# TG 18:0_30:2

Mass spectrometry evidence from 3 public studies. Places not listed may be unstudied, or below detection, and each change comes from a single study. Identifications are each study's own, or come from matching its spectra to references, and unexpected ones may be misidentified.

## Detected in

- breast cancer cell lines (Homo sapiens)	1 study
- EO771 cells (Mus musculus)	1 study

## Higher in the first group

- palmitoleic acid (5 µM, 2 days) vs DMSO — mouse EO771 breast cancer cells — 6.5× (n=3)
- lymphatic endothelial cell ablation (Lyve1-DTA) vs Lyve1-tdTomato control, both after tooth extraction — upper jaw bone around the first molar extraction site of 10-week-old mice — 2× (n=6)